== Pseudouridine (entries 1 to 170 of 340) ==

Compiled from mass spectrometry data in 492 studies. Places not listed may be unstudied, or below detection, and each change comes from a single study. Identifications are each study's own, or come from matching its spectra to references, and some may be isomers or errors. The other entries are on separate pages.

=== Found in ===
* blood plasma (Homo sapiens) [38 studies]
* blood serum (Mus musculus) [36 studies]
* blood serum (Homo sapiens) [33 studies]
* feces (Mus musculus) [31 studies]
* feces (Homo sapiens) [25 studies]
* liver (Mus musculus) [15 studies]
* urine (Homo sapiens) [13 studies]
* blood plasma (Mus musculus) [10 studies]
* cecal contents (Mus musculus) [9 studies]
* blood serum (Rattus norvegicus) [9 studies]
* rumen fluid (Bos taurus) [6 studies]
* heart (Mus musculus) [6 studies]
* colon contents (Mus musculus) [5 studies]
* blood plasma (Bos taurus) [4 studies]
* milk (Bos taurus) [4 studies]
* blood serum (Ovis aries) [4 studies]
* blood plasma (Rattus norvegicus) [4 studies]
* cecal contents (Rattus norvegicus) [4 studies]
* blood serum (Sus scrofa) [4 studies]
* blood serum (Bos taurus) [3 studies]
* head (Drosophila melanogaster) [3 studies]
* cecal contents (Gallus gallus) [3 studies]
* saliva (Homo sapiens) [3 studies]
* breast milk (Homo sapiens) [3 studies]
* intestinal contents (Mus musculus) [3 studies]
* colon (Mus musculus) [3 studies]
* gastrocnemius muscle (Mus musculus) [3 studies]
* longissimus dorsi muscle (Ovis aries) [3 studies]
* feces (Rattus norvegicus) [3 studies]
* feces (Bos taurus) [2 studies]
* rectal contents (Bos taurus) [2 studies]
* rumen fluid (Capra hircus) [2 studies]
* blood serum (Capra hircus) [2 studies]
* intestinal contents (Cyprinus carpio) [2 studies]
* liver (Eleutheronema tetradactylum) [2 studies]
* blood serum (Gallus gallus) [2 studies]
* HEK293 cells (Homo sapiens) [2 studies]
* nasal lavage fluid (Homo sapiens) [2 studies]
* MDA-MB-231 cells (Homo sapiens) [2 studies]
* blood (Homo sapiens) [2 studies]
* cerebrospinal fluid (Homo sapiens) [2 studies]
* synovial fluid (Homo sapiens) [2 studies]
* cultured cells (Klebsiella pneumoniae) [2 studies]
* intestinal contents (Larimichthys crocea) [2 studies]
* bone marrow-derived dendritic cells (Mus musculus) [2 studies]
* tumor-associated macrophages (Mus musculus) [2 studies]
* cerebral cortex (Mus musculus) [2 studies]
* quadriceps muscle (Mus musculus) [2 studies]
* brain (Mus musculus) [2 studies]
* grain (Oryza sativa) [2 studies]
* liver (Rattus norvegicus) [2 studies]
* cultured cells (Salmonella enterica) [2 studies]
* cultured cells (Staphylococcus aureus) [2 studies]
* milk (Sus scrofa) [2 studies]
* bloodstream form (Trypanosoma brucei) [2 studies]
* cultured cells (Acidithiobacillus ferrooxidans) [1 study]
* salivary gland (Aedes aegypti) [1 study]
* cultured cells (Aeromonas veronii) [1 study]
* skin (Ahaetulla prasina) [1 study]
* cultured cells (Alexandrium pacificum) [1 study]
* leaf (Amaranthus caudatus) [1 study]
* seed (Amaranthus caudatus) [1 study]
* leaf (Amaranthus cruentus) [1 study]
* seed (Amaranthus cruentus) [1 study]
* leaf (Amaranthus hypochondriacus) [1 study]
* seed (Amaranthus hypochondriacus) [1 study]
* abdomen (Apis mellifera) [1 study]
* hindgut (Apis mellifera) [1 study]
* mycelium (Aspergillus fumigatus) [1 study]
* fruiting body (Auricularia heimuer) [1 study]
* cultured cells (Auxenochlorella pyrenoidosa) [1 study]
* coelomic fluid (Azumapecten farreri) [1 study]
* cultured cells (Bacillus siamensis) [1 study]
* taproot (Beta vulgaris) [1 study]
* brain (Bombus terrestris) [1 study]
* midgut (Bombyx mori) [1 study]
* whole organism (Bombyx mori) [1 study]
* whole larva (Bombyx mori) [1 study]
* milk (Bos grunniens) [1 study]
* jejunum (Bos grunniens) [1 study]
* jejunum (Bos grunniens with Escherichia coli) [1 study]
* jejunum (Bos grunniens with Escherichia coli with Pediococcus pentosaceus) [1 study]
* mammary epithelial cells (Bos taurus) [1 study]
* milk (Bubalus bubalis) [1 study]
* leaf (Camellia sinensis) [1 study]
* milk (Camelus bactrianus) [1 study]
* cultured cells (Candida albicans) [1 study]
* blood serum (Canis lupus familiaris) [1 study]
* blood plasma (Capra hircus) [1 study]
* skeletal muscle (Capra hircus) [1 study]
* milk (Capra hircus) [1 study]
* antler tip mesenchyme (Cervus nippon) [1 study]
* cultured cells (Chlorella sp.) [1 study]
* cultured cells (Chromochloris zofingiensis) [1 study]
* needle (Cryptomeria fortunei) [1 study]
* root (Cucurbita pepo) [1 study]
* hindgut (Cyprinus carpio) [1 study]
* hindgut (Cyprinus carpio with Aeromonas hydrophila) [1 study]
* larva (Danio rerio) [1 study]
* intestine (Danio rerio) [1 study]
* bulbil (Dioscorea polystachya) [1 study]
* whole body (Drosophila melanogaster) [1 study]
* milk (Equus asinus) [1 study]
* milk (Equus caballus) [1 study]
* cultured cells (Escherichia coli) [1 study]
* blood serum (Felis catus) [1 study]
* feces (Felis catus) [1 study]
* intestinal contents (Gallus gallus) [1 study]
* jejunal contents (Gallus gallus) [1 study]
* liver (Gallus gallus) [1 study]
* subcutaneous adipose tissue (Gallus gallus domesticus) [1 study]
* root (Glycine max) [1 study]
* cultured cells (Hannaella zeae) [1 study]
* erythroblasts (Homo sapiens) [1 study]
* nasal cavity (Homo sapiens) [1 study]
* HL-60 cells (Homo sapiens) [1 study]
* T47D cells (Homo sapiens) [1 study]
* HCCLM3 cells (Homo sapiens) [1 study]
* colorectal tumor (Homo sapiens) [1 study]
* carotid atherosclerotic plaque (Homo sapiens) [1 study]
* vaginal secretion (Homo sapiens) [1 study]
* vagina (Homo sapiens) [1 study]
* brain organoids (Homo sapiens) [1 study]
* Huh7 cells (Homo sapiens) [1 study]
* H1792 cells (Homo sapiens) [1 study]
* bronchoalveolar lavage fluid (Homo sapiens) [1 study]
* colostrum (Homo sapiens) [1 study]
* HK-2 cells (Homo sapiens) [1 study]
* A549 cells (Homo sapiens) [1 study]
* diabetic foot ulcer (Homo sapiens with Staphylococcus aureus) [1 study]
* colon (Homo sapiens) [1 study]
* THLE-2 cells (Homo sapiens) [1 study]
* left atrial appendage (Homo sapiens) [1 study]
* monocytes (Homo sapiens) [1 study]
* skin fibroblasts (Homo sapiens) [1 study]
* tear fluid (Homo sapiens) [1 study]
* seminal plasma (Homo sapiens) [1 study]
* vitreous humor (Homo sapiens) [1 study]
* Hep3B cells (Homo sapiens) [1 study]
* podocytes (Homo sapiens) [1 study]
* AGS cells (Homo sapiens with Helicobacter pylori) [1 study]
* AGS cells (Homo sapiens with Helicobacter pylori with Latilactobacillus sakei) [1 study]
* AGS cells (Homo sapiens) [1 study]
* corneal epithelial cells (Homo sapiens) [1 study]
* corneal epithelial cells (Homo sapiens with Panax notoginseng) [1 study]
* A2780/DDP cells (Homo sapiens) [1 study]
* bronchial epithelial lining fluid (Homo sapiens) [1 study]
* sputum (Homo sapiens) [1 study]
* Ramos cells (Homo sapiens) [1 study]
* B cells (Homo sapiens with Human gammaherpesvirus 4) [1 study]
* PC-3M cells (Homo sapiens) [1 study]
* blood plasma (Homo sapiens with Plasmodium falciparum) [1 study]
* skin (Homo sapiens) [1 study]
* HEK293T cells (Homo sapiens) [1 study]
* patient-derived xenograft tumor (Homo sapiens with Mus musculus) [1 study]
* meconium (Homo sapiens) [1 study]
* leukocytes (Homo sapiens) [1 study]
* cerebrospinal fluid (Homo sapiens with Trypanosoma brucei) [1 study]
* blood plasma (Homo sapiens with Trypanosoma brucei) [1 study]
* oropharynx (Homo sapiens) [1 study]
* semen (Homo sapiens) [1 study]
* MCF-7 cells (Homo sapiens) [1 study]
* HSC-3 cells (Homo sapiens) [1 study]
* activated T cells (Homo sapiens) [1 study]
* milk (Homo sapiens) [1 study]
* glioblastoma xenograft (Homo sapiens with Mus musculus) [1 study]
* nasal mucus (Homo sapiens) [1 study]
* regulatory T cells (Homo sapiens) [1 study]
* colorectum (Homo sapiens) [1 study]
* OVCAR-8 cells (Homo sapiens) [1 study]